## High-fat versus control diet: serum metabolites of Hi-MYC prostate cancer mice

Hi-MYC mice express human c-MYC in prostate epithelium from the probasin promoter and develop prostate neoplasia that progresses to invasive cancer. The mice were fed either an obesogenic high-fat diet (60% fat, rich in saturated fat) or a purified control diet (10% fat) for 21 weeks. Serum was collected at 24 weeks of age and profiled by untargeted LC-MS/MS.

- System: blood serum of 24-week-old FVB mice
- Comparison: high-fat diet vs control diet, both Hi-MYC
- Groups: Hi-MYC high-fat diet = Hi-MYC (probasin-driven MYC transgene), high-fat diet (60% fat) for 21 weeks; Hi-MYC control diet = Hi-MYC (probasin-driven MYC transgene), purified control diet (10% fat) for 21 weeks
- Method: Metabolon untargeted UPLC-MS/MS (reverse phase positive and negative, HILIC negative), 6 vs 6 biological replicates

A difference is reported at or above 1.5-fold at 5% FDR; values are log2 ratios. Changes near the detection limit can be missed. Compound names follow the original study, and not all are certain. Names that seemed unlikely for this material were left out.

Of 694 compounds tested, 41 were higher and 32 lower in “Hi-MYC high-fat diet” than in “Hi-MYC control diet”.

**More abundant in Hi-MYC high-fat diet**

| Metabolite | Log2 ratio | Same direction in |
| --- | --- | --- |
| Cytosine | +2.6 | 3/3 |
| SM 38:0;O2 (tentative) | +2.4 | 6/6 |
| Gly-Val | +2.3 | 6/6 |
| Cer 18:1;O2/18:0 (tentative) | +2.3 | 6/6 |
| Cer 18:0;O3/16:0 | +2.2 | 6/6 |
| Tartaric acid | +1.9 | 6/6 |
| 3-Ureidoisobutyric acid | +1.9 | 6/6 |
| SM 36:0;O2 (tentative) | +1.8 | 6/6 |
| SM 37:1;O2 (tentative) | +1.8 | 6/6 |
| SM 18:0;O2/22:0 (tentative) | +1.8 | 6/6 |
| SM 38:1;O2 (tentative) | +1.6 | 6/6 |
| S-Methylcysteine sulfoxide | +1.6 | 4/4 |
| Phosphocholine | +1.5 | 6/6 |
| SM 18:2;O2/18:1 (tentative) | +1.5 | 6/6 |
| SM 35:1;O2 | +1.4 | 6/6 |
| N-Acetylglutamine | +1.4 | 6/6 |
| Glutathione disulfide | +1.3 | 6/6 |
| SM 18:1;O2/22:0 (tentative) | +1.3 | 6/6 |
| 3-Ureidopropionic acid | +1.2 | 6/6 |
| SM 18:2;O2/24:2 (tentative) | +1.2 | 6/6 |
| SM 39:1;O2 (tentative) | +1.2 | 6/6 |
| Mannonic acid (tentative) | +1.1 | 6/6 |
| SM 18:1;O2/18:0 | +1.1 | 6/6 |
| FAD | +1.0 | 6/6 |
| Glycerophosphoglycerol | +1.0 | 6/6 |
| Gulonic acid (tentative) | +1.0 | 6/6 |
| Cer 18:1;O2/16:0 | +0.9 | 6/6 |
| 4-Pyridoxic acid | +0.9 | 6/6 |
| CAR 20:2 (tentative) | +0.9 | 6/6 |
| SM 38:2;O2 (tentative) | +0.8 | 6/6 |
| SM 33:1;O2 (tentative) | +0.8 | 6/6 |
| Glycerol 3-phosphate | +0.8 | 6/6 |
| SM 18:1;O2/18:1 or SM 18:2;O2/18:0 | +0.8 | 6/6 |
| SM 18:1;O2/23:0 (tentative) | +0.8 | 6/6 |
| SM 18:0;O2/16:0 (tentative) | +0.8 | 6/6 |
| PE P-18:0/20:4 (tentative) | +0.7 | 6/6 |
| gamma-Glu-Leu | +0.7 | 6/6 |
| PC 16:0_18:0 | +0.7 | 6/6 |
| SM 34:1;O2 | +0.6 | 6/6 |
| Stearoyl ethanolamide | +0.6 | 6/6 |

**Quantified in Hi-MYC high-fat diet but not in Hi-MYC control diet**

| Molecule | Replicates detected |
| --- | --- |
| gamma-Tocopherol or beta-Tocopherol | 6/6 |

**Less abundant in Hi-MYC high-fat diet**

| Metabolite | Log2 ratio | Same direction in |
| --- | --- | --- |
| 2-Aminooctanoic acid | -2.2 | 6/6 |
| MG 16:1 (tentative) | -2.1 | 6/6 |
| 2-Hydroxydecanedioic acid | -1.9 | 6/6 |
| Palmitoleic acid | -1.8 | 6/6 |
| 3-Hydroxystearic acid | -1.8 | 6/6 |
| Myristic acid | -1.7 | 6/6 |
| FA 12:1 | -1.5 | 6/6 |
| DG 18:1_18:1 (tentative) | -1.5 | 6/6 |
| Mead acid | -1.3 | 6/6 |
| FA 14:1 | -1.2 | 6/6 |
| Lauric acid | -1.1 | 6/6 |
| 3-Hydroxyhexadecanoic acid | -1.1 | 6/6 |
| 1,5-Anhydroglucitol | -1.0 | 6/6 |
| Tetradecadienedioic acid (tentative) | -1.0 | 6/6 |
| PC 16:0_16:1 (tentative) | -1.0 | 6/6 |
| PI 18:1_20:4 (tentative) | -1.0 | 6/6 |
| 16-Hydroxyhexadecanoic acid | -1.0 | 6/6 |
| LPC 16:1 (tentative) | -0.9 | 6/6 |
| Bilirubin | -0.9 | 6/6 |
| FA 20:1 | -0.9 | 6/6 |
| Bilirubin (tentative) | -0.9 | 6/6 |
| 2-Hydroxyoctanoic acid | -0.8 | 6/6 |
| FA 22:1 | -0.8 | 6/6 |
| Campesterol | -0.7 | 6/6 |
| Malonic acid | -0.7 | 6/6 |
| Biliverdin | -0.7 | 6/6 |
| FA 19:1 | -0.7 | 6/6 |
| Nonadecanedioic acid | -0.6 | 6/6 |
| PE 18:1_22:6 (tentative) | -0.6 | 6/6 |
| Palmitic acid | -0.6 | 6/6 |
| Sebacic acid | -0.6 | 6/6 |
| PE 18:1_20:4 (tentative) | -0.6 | 6/6 |

As in non-transgenic mice, the high-fat diet raises many sphingomyelins and saturated ceramides. It lowers palmitoleic, myristic and lauric acid, along with several hydroxy and dicarboxylic fatty acids. Tocopherol and campesterol shifts probably reflect the composition of the diets themselves.